Lipid mediators in bronchoalveolar lavage fluid of C57BL/6 mice 11 days after influenza A X31 infection versus mock

C57BL/6 mice were infected through the airways with 200,000 plaque-forming units of influenza A X31, a reassortant that carries the H3N2 haemagglutinin and neuraminidase of A/Aichi/2/68 on an A/Puerto Rico/8/34 backbone. Controls received PBS. Lung lavage fluid was collected 11 days after infection, when inflammation is resolving. Free fatty acids and their oxygenated lipid mediators were measured by targeted LC-MS/MS.

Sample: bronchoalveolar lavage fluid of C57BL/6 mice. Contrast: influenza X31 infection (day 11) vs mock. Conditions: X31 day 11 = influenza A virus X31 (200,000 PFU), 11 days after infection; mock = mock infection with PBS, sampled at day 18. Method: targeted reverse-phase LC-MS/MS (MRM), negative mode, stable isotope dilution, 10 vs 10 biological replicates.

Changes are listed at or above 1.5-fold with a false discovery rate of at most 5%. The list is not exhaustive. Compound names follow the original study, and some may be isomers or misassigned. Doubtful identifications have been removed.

Of 49 compounds tested, 1 was higher and none lower in “X31 day 11” than in “mock”.

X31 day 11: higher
{"metabolite": "Adrenic acid", "fold": "2.8-fold"}

Adrenic acid, a 22-carbon omega-6 fatty acid, is clearly higher than in mock-treated mice at this stage. The control mice were sampled at day 18 only.